## Isovitexin 2''-O-rhamnoside

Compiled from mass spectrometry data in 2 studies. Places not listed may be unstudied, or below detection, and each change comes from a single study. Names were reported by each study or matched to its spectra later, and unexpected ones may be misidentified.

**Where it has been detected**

  leaf (Zea mays) — 1 study

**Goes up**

  var. angustifolia vs var. deltoidea, both from Kuala Terengganu, in leaves of Ficus deltoidea plants: 2.3× (n=4)
  var. bilobata vs var. deltoidea, both from Kuala Terengganu, in leaves of Ficus deltoidea plants: 6.1× (n=6)

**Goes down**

  var. trengganuensis vs var. deltoidea, both from Kuala Terengganu, in leaves of Ficus deltoidea plants: 6.1× (n=6)
  divergent bilobata accession vs typical var. bilobata, both from Kuala Terengganu, in leaves of Ficus deltoidea plants: 110× (n=6)
  var. angustifolia vs var. deltoidea, both from Batu Pahat, in leaves of Ficus deltoidea plants: 2.6× (n=6)
  var. trengganuensis vs var. deltoidea, both from Batu Pahat, in leaves of Ficus deltoidea plants: 49× (n=5)